**TG 16:1_32:2**

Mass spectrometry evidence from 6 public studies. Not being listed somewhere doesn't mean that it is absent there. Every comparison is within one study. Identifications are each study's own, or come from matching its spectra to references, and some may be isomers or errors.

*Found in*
• N/TERT-1 cells (Homo sapiens); 1 study
• blood serum (Homo sapiens); 1 study
• breast cancer cell lines (Homo sapiens); 1 study
• EO771 cells (Mus musculus); 1 study
• blubber (Tursiops truncatus); 1 study

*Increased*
• 6 months after COVID-19 hospitalization vs healthy controls, in EDTA blood plasma of adults: 3.6× (n=28)
• palmitoleic acid (5 µM, 2 days) vs DMSO, in mouse EO771 breast cancer cells: 120× (n=3)